**Metabolites in supernatant of human gastric cancer organoids co-cultured with cancer-associated fibroblasts on chip (negative-mode LC-MS)**

Patient-derived gastric cancer organoids were co-cultured on a microfluidic chip with cancer-associated fibroblasts, the stromal cells that surround tumours and shape their microenvironment. The culture supernatant was sampled from untreated chips. The list was acquired by reversed-phase LC-MS in negative ion mode, which mainly detects organic acids, fatty acids and acidic lipids.

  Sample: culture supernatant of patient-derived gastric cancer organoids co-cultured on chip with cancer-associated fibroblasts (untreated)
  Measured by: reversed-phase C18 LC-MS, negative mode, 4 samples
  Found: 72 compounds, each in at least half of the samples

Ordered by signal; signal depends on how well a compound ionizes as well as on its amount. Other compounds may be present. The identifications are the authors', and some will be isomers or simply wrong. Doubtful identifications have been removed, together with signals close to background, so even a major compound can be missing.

  Succinic acid
  Malic acid
  Arachidonic acid
  Pantothenic acid
  Pyroglutamic acid
  Uric acid
  Xanthine
  2-Hydroxybutyric acid
  Citric acid
  Dihomo-gamma-linolenic acid
  Glutamic acid
  Stearic acid
  2-Hydroxyglutaric acid
  3-Hydroxyisovaleric acid
  Pseudouridine
  2-Hydroxyisocaproic acid
  N-Acetylneuraminic acid
  LPE P-16:0
  Glutaric acid
  Xanthosine
  2-Oxobutanoic acid
  Aspartic acid
  LPE 18:0
  FA 20:2
  LPE P-18:1
  LPE 18:1
  2-Aminoadipic acid
  N-Acetylalanine
  Inosine
  N-Acetylasparagine
  N-Lactoyl-phenylalanine
  Azelaic acid
  Glucuronic acid
  3-Methyl-2-oxobutanoic acid
  Phenyllactic acid
  N-Lactoyl-methionine
  N-Acetylvaline
  Serine
  cis-Aconitic acid
  N-Lactoyltyrosine
  Thymidine
  N-Acetyltryptophan
  N-Acetylphenylalanine
  N-Acetyltyrosine
  Folic acid
  N6-Acetyllysine
  Dimethylarginine
  2-Methylbutyric acid
  Fructose 6-phosphate
  LPE 18:2
  gamma-Glu-Tyr
  Glycerophosphoethanolamine
  LPE 22:6
  Pentadecanoic acid
  LPE 22:4
  S1P
  N4-Acetylcytidine
  LPE 20:3
  N-Acetylglutamic acid
  LPE 22:5
  N2,N2-Dimethylguanosine
  Capric acid
  Glycerophosphoinositol
  Val-Val
  N-Formylkynurenine
  His-Tyr
  Nicotinuric acid
  Ile-Val
  Pro-Gly
  Ser-Phe
  Val-Phe
  Ser-Leu

The top of the list is made up of succinic acid, malic acid, arachidonic acid and pantothenic acid, with pyroglutamic acid and uric acid close behind. Both fibroblasts and tumour cells contribute to the medium, so the origin of any metabolite cannot be assigned to one cell type. Many entries are medium ingredients, and intensities also depend on ionization efficiency.